Root metabolites in hairless rsl2 rsl4 mutant versus wild-type Arabidopsis thaliana

This comparison sets roots of the Arabidopsis thaliana rsl2 rsl4 double mutant against wild-type Col-0, both grown in soil. The mutant lacks two bHLH transcription factors, ROOT HAIR DEFECTIVE SIX-LIKE 2 and 4, that drive root hair elongation, so its roots are nearly hairless. Roots were washed, frozen, extracted with aqueous methanol and profiled by untargeted negative-mode LC-MS, as part of a study linking root hairs to drought-related changes in the root microbiome.

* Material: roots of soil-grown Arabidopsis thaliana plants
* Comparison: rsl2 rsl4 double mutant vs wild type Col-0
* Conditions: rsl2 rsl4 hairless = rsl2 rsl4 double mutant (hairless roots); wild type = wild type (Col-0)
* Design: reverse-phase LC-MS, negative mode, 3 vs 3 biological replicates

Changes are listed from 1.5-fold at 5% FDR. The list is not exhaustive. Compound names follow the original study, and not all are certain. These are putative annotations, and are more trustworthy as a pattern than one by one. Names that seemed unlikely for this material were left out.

Of 109 compounds compared, 9 were higher and 12 lower in “rsl2 rsl4 hairless” than in “wild type”.

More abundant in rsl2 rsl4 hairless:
molecule,fold change,same direction in
Inosine,8.3x,3/3
N-Acetylglucosamine,4.5x,3/3
Vanillic acid,2.9x,3/3
Glyceric acid,2.8x,3/3
Xanthosine,2.6x,3/3
Kaempferol 3-O-glucoside-7-O-rhamnoside,2.6x,3/3
Pro-Tyr,2.2x,3/3
Glutathione disulfide,2.2x,3/3
Tyrosine,1.7x,3/3

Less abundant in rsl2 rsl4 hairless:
metabolite,fold change,same direction in
Gluconasturtiin,3.9x,3/3
Lariciresinol,3.8x,3/3
S-Adenosylhomocysteine,3.3x,3/3
Glucoalyssin,3x,3/3
Homogentisic acid,2.7x,3/3
Abscisic acid,2.7x,3/3
Phe-Phe,2.1x,3/3
3-Isopropylmalic acid,2x,3/3
Dihydrophaseic acid,1.9x,3/3
Glucoerucin,1.9x,3/3
Glutamine,1.7x,3/3
Phosphate,1.5x,3/3

Several glucosinolates, including gluconasturtiin, glucoalyssin and glucoerucin, are lower in hairless roots. So are abscisic acid and its breakdown product dihydrophaseic acid. Purine nucleosides (inosine, xanthosine) and N-acetylglucosamine are higher. Since root hairs add surface area and hold soil, part of the difference could come from altered root-associated microbes or retained rhizosphere material rather than from root cells alone.